Metabolites of human U87 and U251 glioma cells, reversed-phase negative-ion LC-MS

Two human glioblastoma cell lines, U87 and U251, were grown in DMEM with serum, and some cultures were exposed to deferoxamine, an iron chelator that also mimics hypoxia. Cell extracts in cold methanol were profiled by untargeted LC-MS. This list pools untreated and deferoxamine-treated cells from both lines.

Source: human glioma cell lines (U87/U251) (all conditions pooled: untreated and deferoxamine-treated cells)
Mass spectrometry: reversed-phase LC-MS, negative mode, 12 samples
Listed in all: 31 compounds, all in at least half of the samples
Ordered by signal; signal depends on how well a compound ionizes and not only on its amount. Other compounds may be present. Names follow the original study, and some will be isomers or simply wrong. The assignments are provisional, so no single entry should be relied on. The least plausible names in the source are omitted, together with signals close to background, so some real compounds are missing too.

Glutathione
Lactic acid
Pantothenic acid
Citric acid
Glutamic acid
Malic acid
Pyroglutamic acid
6-Phosphogluconic acid
3-Methyl-2-oxovaleric acid
Glutathione disulfide
LPE 18:1
Pyruvic acid
LPE 18:0
Tyrosine
N-Acetylaspartic acid
LPE P-16:0
AMP
Succinic acid
PE 18:1_18:1
CMP-N-acetylneuraminic acid
N-Acetylglucosamine 1-phosphate
PE 16:0_18:1
Uridine
Pyridoxal 5'-phosphate
Guanosine
Palmitic acid
Stearic acid
FMN
PE 18:0_20:4
PE P-16:0/18:1
PE P-18:0_20:4

Glutathione leads the list, ahead of lactic acid and the citric acid cycle intermediates citric and malic acid. Glutathione disulfide, pyroglutamic acid and 6-phosphogluconic acid also appear, tying the list to redox buffering and the pentose phosphate pathway. Pantothenic acid is a medium component that cells take up.